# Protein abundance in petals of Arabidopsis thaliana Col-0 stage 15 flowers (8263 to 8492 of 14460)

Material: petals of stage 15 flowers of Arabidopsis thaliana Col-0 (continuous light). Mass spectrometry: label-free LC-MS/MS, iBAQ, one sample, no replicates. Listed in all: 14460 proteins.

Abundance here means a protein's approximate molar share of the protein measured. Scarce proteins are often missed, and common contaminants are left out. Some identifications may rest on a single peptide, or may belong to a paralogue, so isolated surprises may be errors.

rank	gene_name	protein	share (ppm)
8263	At3g21610	Acid phosphatase/vanadium-dependent haloperoxidase-related protein	4.4
8264	AT5G37480		4.4
8265	AT5G55900		4.4
8266	EB1A	Microtubule-associated protein RP/EB family member 1A	4.4
8267	ANTR4	Probable anion transporter 4, chloroplastic	4.4
8268	At1g03120	Late embryogenesis abundant protein 3	4.4
8269	APD2	E3 ubiquitin-protein ligase APD2	4.4
8270	TPPJ	Probable trehalose-phosphate phosphatase J	4.4
8271	WDR5B	COMPASS-like H3K4 histone methylase component WDR5B	4.4
8272	At1g76460	AT1G76460 protein	4.4
8273	At5g18940	At5g18940	4.4
8274	At1g64385	At1g64385	4.4
8275	At2g22120	RING-CH-type domain-containing protein	4.4
8276	At3g16565	Threonyl and alanyl tRNA synthetase second additional domain-containing protein	4.4
8277	NMAT2	Nuclear intron maturase 2, mitochondrial	4.4
8278	EP3	Endochitinase EP3	4.4
8279	At3g60480	StAR lipid transfer-like protein	4.4
8280	NSH3	Nucleoside hydrolase 3	4.4
8281	At1g60730	Probable aldo-keto reductase 5	4.4
8282	ANT1	Amino acid transporter ANT1	4.4
8283	At5g50180	(thale cress) hypothetical protein	4.4
8284	MPK15	Mitogen-activated protein kinase 15	4.3
8285	SPPL4	Signal peptide peptidase-like 4	4.3
8286	At2g18850	Uncharacterized protein At2g18850	4.3
8287	XGD1	Xylogalacturonan beta-1,3-xylosyltransferase	4.3
8288	LYK5	Protein LYK5	4.3
8289	EIF6-1	Eukaryotic translation initiation factor 6-1	4.3
8290	At4g01590	DNA-directed RNA polymerase III subunit	4.3
8291	At2g39190	ABC1 atypical kinase-like domain-containing protein	4.3
8292	CXE11	Probable carboxylesterase 11	4.3
8293	At3g47850	tRNA (Ile)-lysidine synthase	4.3
8294	At2g16660	(thale cress) hypothetical protein	4.3
8295	ESV1	Protein EARLY STARVATION 1, chloroplastic	4.3
8296	At5g20110	Dynein light chain type 1 family protein	4.3
8297	TAF7	Transcription initiation factor TFIID subunit 7	4.3
8298	At2g25910	3'-5' exonuclease domain-containing protein / K homology domain-containing protein / KH domain-containing protein	4.3
8299	At5g52430	At5g52430	4.3
8300	At1g74280	Alpha/beta-Hydrolases superfamily protein	4.3
8301	TBL35	Protein trichome birefringence-like 35	4.3
8302	At2g47200	Uncharacterized protein At2g47200	4.3
8303	THY-2	Bifunctional dihydrofolate reductase-thymidylate synthase 2	4.3
8304	CPN60A2	Chaperonin 60 subunit alpha 2, chloroplastic	4.3
8305	At5g66230	Chalcone-flavonone isomerase family protein	4.3
8306	ETG1	Mini-chromosome maintenance complex-binding protein	4.3
8307	At1g51720	glutamate dehydrogenase (NADP(+))	4.3
8308	At2g32500	At2g32500	4.3
8309	At2g26340	Expressed protein	4.3
8310	APR3	5'-adenylylsulfate reductase 3, chloroplastic	4.3
8311	GIP1L	GBF-interacting protein 1-like	4.3
8312	At2g27060	Leucine-rich repeat protein kinase family protein	4.3
8313	QKY	Protein QUIRKY	4.3
8314	AGO5	Protein argonaute 5	4.3
8315	MRS2-1	Magnesium transporter MRS2-1	4.3
8316	At4g22740	Glycine-rich protein	4.3
8317	At4g12640	Uncharacterized protein At4g12640	4.3
8318	ABCI11	ABC transporter I family member 11, chloroplastic	4.3
8319	SGS3	Protein SUPPRESSOR OF GENE SILENCING 3	4.3
8320	AT5G45500		4.3
8321	P4H12	Probable prolyl 4-hydroxylase 12	4.3
8322	At2g35330	Uncharacterized protein At2g35330	4.3
8323	At4g08330	Uncharacterized protein At4g08330, chloroplastic	4.3
8324	At5g10630	Uncharacterized protein At5g10630	4.3
8325	ATP6-1	ATP synthase subunit a-1	4.3
8326	ABI5	Protein ABSCISIC ACID-INSENSITIVE 5	4.3
8327	AT5G35690		4.3
8328	At5g18760	At5g18760	4.3
8329	FDM1	Factor of DNA methylation 1	4.3
8330	PAP24	Probable inactive purple acid phosphatase 24	4.3
8331	FBX14	F-box protein FBX14	4.3
8332	At2g31340	Emb1381	4.3
8333	KINUB	Kinesin-like protein KIN-UB	4.3
8334	PSS1	CDP-diacylglycerol--serine O-phosphatidyltransferase 1	4.3
8335	At2g29900	Presenilin-like protein At2g29900	4.3
8336	CPK7	Calcium-dependent protein kinase 7	4.3
8337	CCR2	Serine/threonine-protein kinase-like protein CCR2	4.3
8338	RH26	DEAD-box ATP-dependent RNA helicase 26	4.3
8339	At1g80640	Probable receptor-like protein kinase At1g80640	4.3
8340	At2g40230	(thale cress) hypothetical protein	4.3
8341	MICU	Calcium uptake protein, mitochondrial	4.3
8342	RIBA3	Monofunctional riboflavin biosynthesis protein RIBA 3, chloroplastic	4.3
8343	At1g75790	Sks18	4.3
8344	PRN1	Pirin-1	4.3
8345	SUS5	Sucrose synthase 5	4.3
8346	VPS28-1	Vacuolar protein sorting-associated protein 28 homolog 1	4.3
8347	At1g05540	KIB1-4 beta-propeller domain-containing protein	4.2
8348	GTE8	Transcription factor GTE8	4.2
8349	VOZ1	Transcription factor VOZ1	4.2
8350	At3g19810	Large ribosomal RNA subunit accumulation protein YCED homolog 1, chloroplastic	4.2
8351	At3g59390	SREBP regulating gene protein	4.2
8352	At2g29210	Putative proline-rich protein	4.2
8353	At5g17570	TatD related DNase	4.2
8354	ATG13A	Autophagy-related protein 13a	4.2
8355	KRP4	Cyclin-dependent kinase inhibitor 4	4.2
8356	CALS11	Callose synthase 11	4.2
8357	SNAP30	Putative SNAP25 homologous protein SNAP30	4.2
8358	WDS	WD repeat-containing protein WDS homolog	4.2
8359	At1g68080	procollagen-proline 3-dioxygenase	4.2
8360	NDT1	Nicotinamide adenine dinucleotide transporter 1, chloroplastic	4.2
8361	MBD9	Methyl-CpG-binding domain-containing protein 9	4.2
8362	NET2A	Protein NETWORKED 2A	4.2
8363	ORP4B	Oxysterol-binding protein-related protein 4B	4.2
8364	PHT1-4	Inorganic phosphate transporter 1-4	4.2
8365	At5g25240	Stress induced protein	4.2
8366	At4g01700	Glycoside hydrolase family 19 catalytic domain-containing protein	4.2
8367	At3g01690	(thale cress) hypothetical protein	4.2
8368	ATG1B	Serine/threonine-protein kinase ATG1b	4.2
8369	At3g47550	RING/FYVE/PHD zinc finger superfamily protein	4.2
8370	At5g19240	Uncharacterized GPI-anchored protein At5g19240	4.2
8371	EMB514	Protein EMBRYO DEFECTIVE 514	4.2
8372	At1g78040	Pollen Ole e 1 allergen and extensin family protein	4.2
8373	At3g62450	(thale cress) hypothetical protein	4.2
8374	PUB62	U-box domain-containing protein 62	4.2
8375	At3g15350	AT3g15350/K7L4_15	4.2
8376	PHL7	Myb family transcription factor PHL7	4.2
8377	CLC-G	Putative chloride channel-like protein CLC-g	4.2
8378	IP5P1	Type I inositol polyphosphate 5-phosphatase 1	4.2
8379	At4g29440	Uncharacterized protein AT4g29440	4.2
8380	At2g39360	Probable receptor-like protein kinase At2g39360	4.2
8381	CHR5	Protein CHROMATIN REMODELING 5	4.2
8382	At3g14780	Callose synthase	4.2
8383	At1g02270	Uncharacterized calcium-binding protein At1g02270	4.2
8384	GFAT1	Glutamine--fructose-6-phosphate aminotransferase [isomerizing] 1	4.2
8385	At3g19230	Malectin-like domain-containing protein	4.2
8386	ABF2	ABSCISIC ACID-INSENSITIVE 5-like protein 5	4.2
8387	At1g22180	CRAL-TRIO domain-containing protein	4.2
8388	VPS37-1	Vacuolar protein-sorting-associated protein 37 homolog 1	4.2
8389	RUS1	Protein root UVB sensitive 1, chloroplastic	4.2
8390	MAK3	N-alpha-acetyltransferase MAK3	4.2
8391	APK2	Adenylyl-sulfate kinase 2, chloroplastic	4.2
8392	AT3G24860		4.2
8393	PEP4	Elicitor peptide 4	4.2
8394	At3g62580	Late embryogenesis abundant protein (LEA) family protein	4.2
8395	At1g58025	DNA-binding bromodomain-containing protein	4.2
8396	At1g01770	Propionyl-CoA carboxylase	4.2
8397	NDA1	Internal alternative NAD(P)H-ubiquinone oxidoreductase A1, mitochondrial	4.2
8398	TBL6	Protein trichome birefringence-like 6	4.2
8399	GTE5	Transcription factor GTE5, chloroplastic	4.2
8400	At1g54400	HSP20-like chaperones superfamily protein	4.2
8401	At3g03140	Uncharacterized protein At3g03140	4.2
8402	At5g53930	Uncharacterized protein	4.2
8403	RH44	Putative DEAD-box ATP-dependent RNA helicase 44	4.2
8404	VPS60-2	Vacuolar protein sorting-associated protein 60.2	4.2
8405	PIP5K5	Phosphatidylinositol 4-phosphate 5-kinase 5	4.2
8406	PAP27	Probable inactive purple acid phosphatase 27	4.2
8407	At3g48540	dCMP deaminase	4.2
8408	CYP71B34	Cytochrome P450 71B34	4.2
8409	PXMT1	Paraxanthine methyltransferase 1	4.2
8410	GFT1	GDP-fucose transporter 1	4.2
8411	ML4	Protein MEI2-like 4	4.2
8412	At1g56680	chitinase	4.2
8413	RPP8L4	Probable disease resistance RPP8-like protein 4	4.2
8414	NOC3	Nucleolar complex-associated protein 3	4.2
8415	RUP2	WD repeat-containing protein RUP2	4.2
8416	EDA2	Probable serine protease EDA2	4.2
8417	At1g08315	(thale cress) hypothetical protein	4.2
8418	At1g27300	F17L21.9	4.2
8419	BRCC36B		4.2
8420	At3g27340	Myb domain protein	4.2
8421	TIM14-2	Mitochondrial import inner membrane translocase subunit TIM14-2	4.2
8422	CYP86A2	Cytochrome P450 86A2	4.2
8423	At4g30820	Cyclin-dependent kinase-activating kinase assembly factor-related / CDK-activating kinase assembly factor-like protein	4.2
8424	At5g25080	Nuclear nucleic acid-binding protein C1D	4.2
8425	At5g26880	AGL26	4.2
8426	At3g25640	Protein MIZU-KUSSEI 1	4.2
8427	NLP6	Protein NLP6	4.1
8428	VIII-A	Myosin-3	4.1
8429	At3g07190	Endoplasmic reticulum transmembrane protein	4.1
8430	UGT76C2	UDP-glycosyltransferase 76C2	4.1
8431	PAPS4	Nuclear poly(A) polymerase 4	4.1
8432	At1g64890	Probable folate-biopterin transporter 7	4.1
8433	FH11	Formin-like protein 11	4.1
8434	At1g72740	Telomere repeat-binding factor 5	4.1
8435	FLA5	Fasciclin-like arabinogalactan protein 5	4.1
8436	NPF8.2	Protein NRT1/ PTR FAMILY 8.2	4.1
8437	HDG2	Homeobox-leucine zipper protein HDG2	4.1
8438	UGT76E11	UDP-glycosyltransferase 76E11	4.1
8439	AT5G43140		4.1
8440	At2g41020	Polyglutamine-binding protein 1	4.1
8441	At5g07970	Uncharacterized protein At5g07970	4.1
8442	SKI3	Tetratricopeptide repeat protein SKI3	4.1
8443	At2g29300	Tropinone reductase homolog At2g29300	4.1
8444	At2g32910	Uncharacterized protein At2g32910	4.1
8445	At5g16800	N-alpha-acetyltransferase 60	4.1
8446	At5g06420	Zinc finger CCCH domain-containing protein 51	4.1
8447	PPC6-7	Probable protein phosphatase 2C 73	4.1
8448	HEN1	Small RNA 2'-O-methyltransferase	4.1
8449	P85	Senescence/dehydration-associated protein At4g35985, chloroplastic	4.1
8450	AT5G44000	GST C-terminal domain-containing protein	4.1
8451	At5g01350	(thale cress) hypothetical protein	4.1
8452	At1g35340	ATP-dependent protease La (LON) domain protein	4.1
8453	NAC017	NAC domain-containing protein 17	4.1
8454	At3g22650	Putative F-box protein At3g22650	4.1
8455	HSFA5	Heat stress transcription factor A-5	4.1
8456	EXO70C1	Exocyst complex component EXO70C1	4.1
8457	ALMT9	Aluminum-activated malate transporter 9	4.1
8458	At1g09380	WAT1-related protein At1g09380	4.1
8459	At5g65650	Uncharacterized protein	4.1
8460	CAR9	Protein C2-DOMAIN ABA-RELATED 9	4.1
8461	GSTU4	Glutathione S-transferase U4	4.1
8462	NF-YB12		4.1
8463	FOLB1	Dihydroneopterin aldolase 1	4.1
8464	GOT1	Vesicle transport protein GOT1	4.1
8465	GLO5	Glycolate oxidase 3	4.1
8466	BPM4	BTB/POZ and MATH domain-containing protein 4	4.1
8467	At4g26480	KH domain-containing protein At4g26480	4.1
8468	PRA1A3	PRA1 family protein A3	4.1
8469	At4g22990	SPX domain-containing membrane protein At4g22990	4.1
8470	CNTE1	Acyl-CoA hydrolase 1	4.1
8471	KIN10B	Kinesin-like protein KIN-10B	4.1
8472	BOP1	Ribosome biogenesis protein BOP1 homolog	4.1
8473	AT5G64010		4.1
8474	At1g76065	LYR motif-containing protein 2	4.1
8475	SDN1	Small RNA degrading nuclease 1	4.1
8476	FAR1	Protein FAR-RED IMPAIRED RESPONSE 1	4.1
8477	ATG101	Autophagy-related protein 101	4.1
8478	ATR3	NADPH-dependent diflavin oxidoreductase 1	4.1
8479	At5g14550	(thale cress) hypothetical protein	4.1
8480	XPD	General transcription and DNA repair factor IIH helicase subunit XPD	4.1
8481	At2g41250	Haloacid dehalogenase-like hydrolase (HAD) superfamily protein	4
8482	GBF3	G-box-binding factor 3	4
8483	At1g75620	Aldehyde oxidase GLOX	4
8484	TIN1	Protein TUNICAMYCIN INDUCED 1	4
8485	CYP72A7		4
8486	At5g60840	Uncharacterized protein	4
8487	At3g14075	Uncharacterized protein At3g14075	4
8488	At1g30680	Twinkle homolog protein, chloroplastic/mitochondrial	4
8489	At3g01920	Threonylcarbamoyl-AMP synthase	4
8490	At3g03160	Endoplasmic reticulum transmembrane protein	4
8491	PIN4	Auxin efflux carrier component 4	4
8492	GPT		4